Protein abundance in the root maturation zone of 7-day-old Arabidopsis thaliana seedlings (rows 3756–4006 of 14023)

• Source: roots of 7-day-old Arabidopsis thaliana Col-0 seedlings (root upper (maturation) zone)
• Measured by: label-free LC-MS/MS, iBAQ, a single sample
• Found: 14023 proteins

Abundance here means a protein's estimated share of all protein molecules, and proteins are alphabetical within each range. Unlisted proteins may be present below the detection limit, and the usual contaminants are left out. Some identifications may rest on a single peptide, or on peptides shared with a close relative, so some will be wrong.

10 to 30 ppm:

| gene | accession | description |
| --- | --- | --- |
| ABCB27 | Q0WML0 | ABC transporter B family member 27 |
| ABCC4 | Q7DM58 | ABC transporter C family member 4 |
| ABCI8 | Q9ZS97 | Iron-sulfur cluster assembly SufBD family protein ABCI8, chloroplastic |
| AFPH2 | Q9SV55 | AFP homolog 2 |
| AGD14 | Q8RXE7 | Probable ADP-ribosylation factor GTPase-activating protein AGD14 |
| AGD6 | Q9M354 | Probable ADP-ribosylation factor GTPase-activating protein AGD6 |
| AHL20 | Q8GWQ2 | AT-hook motif nuclear-localized protein 20 |
| AHL27 | Q9S7C9 | AT-hook motif nuclear-localized protein 27 |
| AHP2 | Q9ZNV8 | Histidine-containing phosphotransfer protein 2 |
| AL3 | Q9M2B4 | PHD finger protein ALFIN-LIKE 3 |
| AL7 | Q8LA16 | PHD finger protein ALFIN-LIKE 7 |
| ALA1 | P98204 | Phospholipid-transporting ATPase 1 |
| APL2 | P55230 | Glucose-1-phosphate adenylyltransferase large subunit 2, chloroplastic |
| APXT | Q42593 | L-ascorbate peroxidase T, chloroplastic |
| At1g01170 | AT1G01170 | (thale cress) hypothetical protein |
| At1g07040 | Q9LMJ7 | 2-oxoadipate dioxygenase/decarboxylase, chloroplastic |
| At1g11480 | AT1G11480 | Eukaryotic translation initiation factor-like protein |
| At1g15540 | AT1G15540 | 2-oxoglutarate-dependent dioxygenase-like protein |
| At1g16210 | AT1G16210 | Coiled-coil domain-containing protein |
| At1g16790 | AT1G16790 | At1g16790 |
| At1g18250 | P50699 | Thaumatin-like protein |
| At1g19960 | AT1G19960 | T20H2.25 protein |
| At1g30910 | AT1G30910 | MOSC domain-containing protein |
| AT1G34220 | AT1G34220 |  |
| At1g48200 | AT1G48200 | At1g48200 |
| AT1G56050 | AT1G56050 |  |
| At1g56680 | AT1G56680 | chitinase |
| At1g58280 | F4IBB2 | Phosphoglycerate mutase-like protein 2 |
| At1g60770 | O22714 | Large ribosomal subunit protein mL101 (rPPR4) |
| At1g67750 | Q9FXD8 | Probable pectate lyase 5 |
| At1g75220 | Q9FRL3 | Sugar transporter ERD6-like 6 |
| At1g80270 | Q9C977 | Pentatricopeptide repeat-containing protein At1g80270, mitochondrial |
| At2g10940 | AT2G10940 | At2g10940/F15K19.1 |
| At2g16710 | Q8LBM4 | Iron-sulfur assembly protein IscA-like 1, mitochondrial |
| At2g19680 | AT2G19680 | Copia-like retroelement pol polyprotein |
| At2g20330 | AT2G20330 | At2g20330/F11A3.12 |
| At2g23390 | AT2G23390 | Uncharacterized protein |
| At2g23930 | O82221 | Probable small nuclear ribonucleoprotein G |
| At2g32170 | AT2G32170 | Uncharacterized protein At2g32170 |
| At2g35736 | AT2G35736 | Uncharacterized protein |
| At2g43180 | AT2G43180 | Phosphoenolpyruvate carboxylase family protein |
| At2g43780 | AT2G43780 | At2g43780/F18O19.11 |
| At2g44310 | AT2G44310 | (thale cress) hypothetical protein |
| At2g45990 | AT2G45990 | Ribosomal RNA small subunit methyltransferase G |
| At3g03330 | AT3G03330 | AT3g03330/T21P5_25 |
| At3g07010 | Q9M8Z8 | Probable pectate lyase 8 |
| At3g09540 | AT3G09540 | Pectate lyase |
| At3g12010 | AT3G12010 | C18orf8 |
| At3g13940 | AT3G13940 | DNA binding / DNA-directed RNA polymerase |
| At3g16190 | Q93Z51 | Probable inactive nicotinamidase At3g16190 |
| At3g18790 | AT3G18790 | (thale cress) hypothetical protein |
| At3g19000 | AT3G19000 | 2-oxoglutarate (2OG) and Fe(II)-dependent oxygenase superfamily protein |
| At3g21215 | AT3G21215 | RRM domain-containing protein |
| At3g29075 | AT3G29075 | Glycine-rich protein |
| At3g47000 | AT3G47000 | Glycosyl hydrolase family protein |
| At3g47200 | Q9SD53 | UPF0481 protein At3g47200 |
| At3g49601 | AT3G49601 | Pre-mRNA-splicing factor |
| At3g54440 | AT3G54440 | beta-galactosidase |
| At3g57940 | Q9M2Q4 | RNA cytidine acetyltransferase 2 |
| At3g57990 | AT3G57990 | Uncharacterized protein |
| At3g58600 | AT3G58600 | Adaptin ear-binding coat-associated protein 1 NECAP-1 |
| At3g60910 | AT3G60910 | S-adenosyl-L-methionine-dependent methyltransferases superfamily protein |
| At3g62010 | AT3G62010 | Metal ion-binding protein |
| At3g62280 | Q6NLP7 | GDSL esterase/lipase At3g62280 |
| At4g04940 | AT4G04940 | Transducin family protein / WD-40 repeat family protein |
| At4g12130 | Q8L733 | Putative transferase At4g12130, mitochondrial |
| At4g13720 | Q8L968 | Inosine triphosphate pyrophosphatase |
| At4g19150 | AT4G19150 | Ankyrin repeat family protein |
| At4g25680 | AT4G25680 | PPPDE domain-containing protein |
| At4g26130 | AT4G26130 | AT4g26130/F20B18_240 |
| At4g26650 | AT4G26650 | HnRNP-like protein |
| At4g31490 | Q9SV20 | Coatomer subunit beta-2 |
| At4g32610 | AT4G32610 | Copper ion binding protein |
| At4g34920 | AT4G34920 | Phosphatidylinositol-specific phospholipase C X domain-containing protein |
| At4g36440 | AT4G36440 | G-protein coupled receptor |
| AT5G09840 | AT5G09840 |  |
| At5g09890 | AT5G09890 | non-specific serine/threonine protein kinase |
| AT5G11720 | AT5G11720 |  |
| At5g12950 | AT5G12950 | Proline-tRNA ligase (DUF1680) |
| At5g17010 | Q6AWX0 | D-xylose-proton symporter-like 2 |
| At5g17060 | AT5G17060 | ADP-ribosylation factor |
| At5g19110 | AT5G19110 | Eukaryotic aspartyl protease family protein |
| At5g20200 | AT5G20200 | Nucleoporin-like protein |
| At5g22100 | Q9C578 | Probable RNA 3'-terminal phosphate cyclase-like protein |
| At5g24940 | Q4PSE8 | Probable protein phosphatase 2C 71 |
| At5g25070 | AT5G25070 | Neurofilament light protein |
| At5g42720 | AT5G42720 | Beta-1,3-glucanase-like protein |
| At5g44400 | Q9FKU8 | Berberine bridge enzyme-like 26 |
| At5g51880 | AT5G51880 | Fe2OG dioxygenase domain-containing protein |
| At5g53180 | Q9FGL9 | Polypyrimidine tract-binding protein homolog 2 |
| At5g55140 | AT5G55140 | Large ribosomal subunit protein uL30m |
| At5g58410 | Q9FGI1 | E3 ubiquitin-protein ligase listerin |
| At5g64160 | AT5G64160 | (thale cress) hypothetical protein |
| At5g65250 | AT5G65250 | Transmembrane protein |
| At5g67150 | AT5G67150 | HXXXD-type acyl-transferase family protein |
| AXL1 | Q9ZV69 | NEDD8-activating enzyme E1 regulatory subunit AXL |
| BAG4 | Q8RX71 | BAG family molecular chaperone regulator 4 |
| BIR2 | Q9LSI9 | Inactive LRR receptor-like serine/threonine-protein kinase BIR2 |
| BUB3.1 | Q9LJN8 | Mitotic checkpoint protein BUB3.1 |
| BZIP16 | Q501B2 | bZIP transcription factor 16 |
| C50 | Q8GUN6 | Chaperone protein dnaJ 50 |
| CALS9 | Q9SFU6 | Callose synthase 9 |
| CAT1 | Q96528 | Catalase-1 |
| CBSCBSPB1 | Q9FMV3 | CBS domain-containing protein CBSCBSPB1 |
| CDC25 | Q8GY31 | Dual specificity phosphatase Cdc25 |
| CDKF-1 | O80345 | Cyclin-dependent kinase F-1 |
| CDS5 | Q9M001 | Phosphatidate cytidylyltransferase 5, chloroplastic |
| CHLI2 | Q5XF33 | Magnesium-chelatase subunit ChlI-2, chloroplastic |
| CLPS3 | Q9SR06 | Protein CLP1 homolog |
| COV1 | F4IUE7 | Protein CONTINUOUS VASCULAR RING 1 |
| CPK1 | Q06850 | Calcium-dependent protein kinase 1 |
| CPSF160 | Q9FGR0 | Cleavage and polyadenylation specificity factor subunit 1 |
| CRRSP38 | Q9LRJ9 | Cysteine-rich repeat secretory protein 38 |
| CSLC6 | Q9SRT3 | Probable xyloglucan glycosyltransferase 6 |
| CSN6B | Q8W1P0 | COP9 signalosome complex subunit 6b |
| CSN7 | Q94JU3 | COP9 signalosome complex subunit 7 |
| CUL4 | Q8LGH4 | Cullin-4 |
| CURT1D | Q8LDD3 | Protein CURVATURE THYLAKOID 1D, chloroplastic |
| CYP71A19 | Q9T0K0 | Cytochrome P450 71A19 |
| CYP81D1 | Q9FG65 | Cytochrome P450 81D1 |
| CYP82F1 | AT2G25160 |  |
| D14 | Q9SQR3 | Strigolactone esterase D14 |
| DDB1B | O49552 | DNA damage-binding protein 1b |
| DGK3 | Q8VZG1 | Diacylglycerol kinase 3 |
| DMP3 | Q9STW3 | Protein DMP3 |
| EIF3B-2 | AT5G25780 |  |
| ELM1 | Q93YN4 | Mitochondrial fission protein ELM1 |
| ELP2 | F4I1S7 | Elongator complex protein 2 |
| ERD3 | Q94II3 | Probable methyltransferase PMT21 |
| ERD6 | O04036 | Sugar transporter ERD6 |
| ERDJ2B | F4JIN3 | DnaJ protein ERDJ2B |
| FLA16 | Q8RWC5 | Fasciclin-like arabinogalactan protein 16 |
| FTSZ2-1 | O82533 | Cell division protein FtsZ homolog 2-1, chloroplastic |
| GAE1 | Q9M0B6 | UDP-glucuronate 4-epimerase 1 |
| GATB | Q9FV81 | Glutamyl-tRNA(Gln) amidotransferase subunit B, chloroplastic/mitochondrial |
| GCS1 | F4HTM3 | Mannosyl-oligosaccharide glucosidase GCS1 |
| GNL1 | Q9FLY5 | ARF guanine-nucleotide exchange factor GNL1 |
| GRDP1 | Q9ZQ47 | Glycine-rich domain-containing protein 1 |
| GRV2 | F4IVL6 | DnaJ homolog subfamily C GRV2 |
| GSTT1 | Q9ZRT5 | Glutathione S-transferase T1 |
| GT7 | O81007 | Putative glycosyltransferase 7 |
| HDA15 | Q8GXJ1 | Histone deacetylase 15 |
| IF3-1 | Q6NLP2 | Translation initiation factor IF3-1, mitochondrial |
| IMK2 | Q9SCT4 | Probably inactive leucine-rich repeat receptor-like protein kinase IMK2 |
| IMP4 | AT1G63780 |  |
| IPK | Q8H1F7 | Isopentenyl phosphate kinase |
| IPUT1 | Q8GWB7 | Inositol phosphorylceramide glucuronosyltransferase 1 |
| IRT1 | Q38856 | Fe(2+) transport protein 1 |
| ISPF | Q9CAK8 | 2-C-methyl-D-erythritol 2,4-cyclodiphosphate synthase, chloroplastic |
| ISPH | Q94B35 | 4-hydroxy-3-methylbut-2-enyl diphosphate reductase, chloroplastic |
| KAT1 | Q8LF48 | 3-ketoacyl-CoA thiolase 1, peroxisomal |
| LGALDH | O81884 | L-galactose dehydrogenase |
| LKR/SDH | Q9SMZ4 | Alpha-aminoadipic semialdehyde synthase |
| LTPG31 | Q8VYI9 | Non-specific lipid transfer protein GPI-anchored 31 |
| LYSA1 | Q949X7 | Diaminopimelate decarboxylase 1, chloroplastic |
| MAG5 | Q9FGK9 | Protein transport protein SEC16A homolog |
| MCM6 | F4KAB8 | DNA replication licensing factor MCM6 |
| MED30 | Q9FMV4 | Mediator of RNA polymerase II transcription subunit 30 |
| MSL9 | Q84M97 | Mechanosensitive ion channel protein 9 |
| MTN2 | Q7XA67 | 5'-methylthioadenosine/S-adenosylhomocysteine nucleosidase |
| NADKC | Q0WUY1 | Calmodulin calcium-dependent NAD kinase |
| NCBP | Q9FK59 | Eukaryotic translation initiation factor NCBP |
| NDB1 | Q1JPL4 | External alternative NAD(P)H-ubiquinone oxidoreductase B1, mitochondrial |
| NIP1-1 | Q8VZW1 | Aquaporin NIP1-1 |
| NOB1 | Q9FLL1 | RNA-binding NOB1-like protein |
| NUP43 | Q24JJ9 | Nuclear pore complex protein NUP43 |
| OEP24A | Q1H5C9 | Outer envelope pore protein 24A, chloroplastic |
| OM64 | F4KCL7 | Outer envelope protein 64, mitochondrial |
| OVA2 | Q8RXK8 | Isoleucine--tRNA ligase, chloroplastic/mitochondrial |
| OXA1L | Q9SKD3 | Mitochondrial inner membrane protein OXA1-like |
| P5CSA | P54887 | Delta-1-pyrroline-5-carboxylate synthase A |
| PDC1 | O82647 | Pyruvate decarboxylase 1 |
| PER41 | O23609 | Peroxidase 41 |
| PER47 | Q9SZB9 | Peroxidase 47 |
| PER54 | Q9FG34 | Peroxidase 54 |
| PFD5 | P57742 | Prefoldin subunit 5 |
| PMEI4 | Q9SB38 | Pectinesterase inhibitor 4 |
| POT3 | Q9FE38 | Potassium transporter 3 |
| PP2A2 | Q07098 | Serine/threonine-protein phosphatase PP2A-2 catalytic subunit |
| PP2AA2 | Q38950 | Serine/threonine-protein phosphatase 2A 65 kDa regulatory subunit A beta isoform |
| PPCS1 | Q8GXR5 | Phosphopantothenate--cysteine ligase 1 |
| PPR336 | Q8LE47 | Small ribosomal subunit protein mS86 (rPPR1) |
| PVA41 | Q1ECE0 | Vesicle-associated protein 4-1 |
| RABA1D | Q9SN35 | Ras-related protein RABA1d |
| RABD2A | P28188 | Ras-related protein RABD2a |
| RANBPM | F4HYD7 | Ran-binding protein M homolog |
| RBP47C' | Q9SX80 | Polyadenylate-binding protein RBP47C' |
| RFC2 | Q9CAM7 | Replication factor C subunit 2 |
| RGLG2 | Q9LY87 | E3 ubiquitin-protein ligase RGLG2 |
| RGLG4 | Q9SAL0 | E3 ubiquitin-protein ligase RGLG4 |
| RGXT3 | Q9FXA7 | UDP-D-xylose:L-fucose alpha-1,3-D-xylosyltransferase 3 |
| RH24 | O22907 | DEAD-box ATP-dependent RNA helicase 24 |
| RH52 | Q9M2F9 | DEAD-box ATP-dependent RNA helicase 52 |
| RICE2 | Q9FNG3 | Protein RISC-INTERACTING CLEARING 3'-5' EXORIBONUCLEASE 2 |
| RID3 | Q9M3B4 | Protein ROOT INITIATION DEFECTIVE 3 |
| RLPH2 | Q9SR62 | Tyrosine-protein phosphatase RLPH2 |
| RMD5 | Q9T075 | Protein RMD5 homolog |
| RPL15 | P25873 | Large ribosomal subunit protein uL15c |
| rpl2-A | P56791 | Large ribosomal subunit protein uL2cz/uL2cy |
| RPL3A | Q9SKX4 | Large ribosomal subunit protein uL3c |
| RPN2B | Q9MAT0 | 26S proteasome non-ATPase regulatory subunit 1 homolog B |
| RRP44A | Q9SHL7 | Exosome complex exonuclease RRP44 homolog A |
| RRP46 | Q9LX74 | Exosome complex exonuclease RRP46 homolog |
| RS31 | P92964 | Serine/arginine-rich splicing factor RS31 |
| SAD2 | F4IRR2 | Importin beta-like SAD2 |
| SAE1B-2 | AT5G50680 |  |
| SBT1.3 | Q9FLI4 | Subtilisin-like protease SBT1.3 |
| SCAMP3 | Q9M5P2 | Secretory carrier-associated membrane protein 3 |
| SCI1 | Q8GWY0 | Style cell-cycle inhibitor 1 |
| SCL5 | Q8H125 | Scarecrow-like protein 5 |
| SCYL2A | F4I313 | SCY1-like protein 2 A |
| SDN3 | Q8RXK2 | Small RNA degrading nuclease 3 |
| SEC5A | Q8S3U9 | Exocyst complex component SEC5A |
| SFR2 | Q93Y07 | Galactolipid galactosyltransferase SFR2, chloroplastic |
| SMC3 | Q56YN8 | Structural maintenance of chromosomes protein 3 |
| SMU2 | O48713 | Suppressor of mec-8 and unc-52 protein homolog 2 |
| SPK1 | Q8SAB7 | Guanine nucleotide exchange factor SPIKE 1 |
| SULTR1;1 | Q9SAY1 | Sulfate transporter 1.1 |
| SURF1 | Q9SE51 | Surfeit locus protein 1 |
| SUS6 | Q9FX32 | Sucrose synthase 6 |
| SYP32 | Q9LK09 | Syntaxin-32 |
| TOC132 | Q9SLF3 | Translocase of chloroplast 132, chloroplastic |
| TOL2 | Q9LNC6 | TOM1-like protein 2 |
| TOM20-3 | P82874 | Mitochondrial import receptor subunit TOM20-3 |
| TOZ | Q9LFE2 | Protein TORMOZ EMBRYO DEFECTIVE |
| TPR4 | Q27GK7 | Topless-related protein 4 |
| TPS1 | Q9SYM4 | Alpha,alpha-trehalose-phosphate synthase [UDP-forming] 1 |
| TPS10 | O80738 | Probable alpha,alpha-trehalose-phosphate synthase [UDP-forming] 10 |
| TRX9 | Q9C9Y6 | Thioredoxin H9 |
| UBC1 | P25865 | Ubiquitin-conjugating enzyme E2 1 |
| UBC18 | Q9FMM0 | Probable ubiquitin-conjugating enzyme E2 18 |
| UGE5 | Q9SN58 | UDP-glucose 4-epimerase 5 |
| UGT76C2 | Q9FIA0 | UDP-glycosyltransferase 76C2 |
| UGT79B4 | Q9LJA6 | UDP-glycosyltransferase 79B4 |
| UGT80A2 | Q9M8Z7 | Sterol 3-beta-glucosyltransferase UGT80A2 |
| UGT90A1 | Q9ZVX4 | UDP-glycosyltransferase 90A1 |
| UKL1 | Q9FKS0 | Uridine/cytidine kinase UKL1, chloroplastic |
| UKL4 | O65583 | Uridine kinase-like protein 4 |
| UPL3 | Q6WWW4 | E3 ubiquitin-protein ligase UPL3 |
| UXS4 | Q8S8T4 | UDP-glucuronic acid decarboxylase 4 |
| VHA-a1 | Q8RWZ7 | V-type proton ATPase subunit a1 |
| VHA-E3 | P0CAN7 | V-type proton ATPase subunit E3 |
| VPS39 | Q8L5Y0 | Vacuolar sorting protein 39 |
| VPS51 | Q0WQ75 | Vacuolar protein sorting-associated protein 51 homolog |
| VPS54 | F4JT76 | Vacuolar protein sorting-associated protein 54, chloroplastic |
| VTL5 | Q9LSF6 | Vacuolar iron transporter homolog 2.1 |
| WAT1 | Q94AP3 | Protein WALLS ARE THIN 1 |
| WLIN2A | O04193 | LIM domain-containing protein WLIM2a |
| XCP1 | O65493 | Cysteine protease XCP1 |
| XTH5 | Q9XIW1 | Probable xyloglucan endotransglucosylase/hydrolase protein 5 |
| XXT5 | Q9CA75 | Probable xyloglucan 6-xylosyltransferase 5 |